Title: Small molecules in aortic valve cusps of male rabbits on a standard diet (negative-mode LC-MS)

These are control animals from a rabbit model of calcific aortic valve stenosis. In that model, diseased animals receive a 1% cholesterol diet plus vitamin D2 (ergocalciferol) to induce early valve calcification. The male New Zealand rabbits sampled here ate standard chow for 7 weeks. Their left coronary aortic valve cusps were snap-frozen, extracted in methanol, acetone and water, and surveyed by untargeted reverse-phase LC-MS in negative ion mode.

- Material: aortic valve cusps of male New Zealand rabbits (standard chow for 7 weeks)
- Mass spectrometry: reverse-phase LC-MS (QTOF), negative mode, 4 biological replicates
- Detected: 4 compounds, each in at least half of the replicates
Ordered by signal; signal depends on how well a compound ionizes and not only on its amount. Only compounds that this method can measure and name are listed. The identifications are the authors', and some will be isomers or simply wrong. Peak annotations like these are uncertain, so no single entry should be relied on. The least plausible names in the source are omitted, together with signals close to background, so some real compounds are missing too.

Rank	Metabolite
1	Lactic acid
2	Hypoxanthine
3	Phosphoethanolamine
4	Citric acid or Isocitric acid (tentative)

Lactic acid gives by far the strongest signal, followed by the purine breakdown product hypoxanthine and the phospholipid precursor phosphoethanolamine. Citric acid (or its isomer isocitric acid) is a tentative annotation, and isomers with the same formula were not resolved. Signal intensity also depends on how readily each compound ionizes, so the ranking does not give relative amounts.